Title: Serum metabolites in mice given broad-spectrum antibiotics versus untreated mice (GC-MS)

Female C57BL/6 mice drank water containing neomycin, ampicillin, vancomycin and metronidazole for two weeks to deplete their gut bacteria, and their serum was compared with that of untreated mice. Neither group was infected. Many serum metabolites, including tryptophan breakdown products and secondary bile acids, come wholly or partly from gut bacteria, so depletion is expected to reduce them.

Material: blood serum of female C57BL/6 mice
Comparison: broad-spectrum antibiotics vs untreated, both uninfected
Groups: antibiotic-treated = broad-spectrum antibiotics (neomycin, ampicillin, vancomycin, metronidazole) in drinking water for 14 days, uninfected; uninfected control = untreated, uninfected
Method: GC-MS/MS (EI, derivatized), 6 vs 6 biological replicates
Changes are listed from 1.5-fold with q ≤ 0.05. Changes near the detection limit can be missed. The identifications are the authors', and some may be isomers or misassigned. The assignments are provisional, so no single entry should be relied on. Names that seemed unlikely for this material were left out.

Of 88 compounds compared, none was higher and 3 lower in “antibiotic-treated” than in “uninfected control”.

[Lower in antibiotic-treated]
Indoxyl sulfate: 140-fold, 6/6 agree; Indole-3-propionic acid: 8.4-fold, 6/6 agree; Cholic acid: 2.7-fold, 6/6 agree.

Indoxyl sulfate and indole-3-propionic acid both derive from bacterial breakdown of tryptophan. Gut bacteria make indole, which the liver then converts to indoxyl sulfate, and indole-3-propionic acid is made only by certain gut bacteria, so their fall fits depletion of the microbiota. The decrease in unconjugated cholic acid is consistent with less bacterial deconjugation of bile acids.